Threonine supplementation of bovine mammary epithelial cells deprived of essential amino acids

Primary bovine mammary epithelial cells were serum-starved overnight and then cultured for 6 hours in DMEM-F12 lacking all essential amino acids, either alone or with threonine restored to 0.45 mM. Threonine is an essential amino acid abundant in milk proteins and can be broken down to glycine. Intracellular amino acids were measured by targeted LC-MS/MS.

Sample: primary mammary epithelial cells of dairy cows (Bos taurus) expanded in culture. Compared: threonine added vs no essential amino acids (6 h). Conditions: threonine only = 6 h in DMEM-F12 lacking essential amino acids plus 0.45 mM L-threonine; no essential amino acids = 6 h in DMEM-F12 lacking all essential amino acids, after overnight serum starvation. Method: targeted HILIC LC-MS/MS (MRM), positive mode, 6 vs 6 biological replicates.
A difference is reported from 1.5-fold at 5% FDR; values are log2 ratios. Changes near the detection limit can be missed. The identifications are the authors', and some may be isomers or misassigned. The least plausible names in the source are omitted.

Of 20 compounds compared, 1 was higher and none lower in “threonine only” than in “no essential amino acids”.

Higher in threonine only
molecule	log2_fold_change
Threonine	+1.6

Threonine rises clearly in supplemented cells. The six replicates per group are culture wells of one expanded primary cell population, not cells from six separate cows.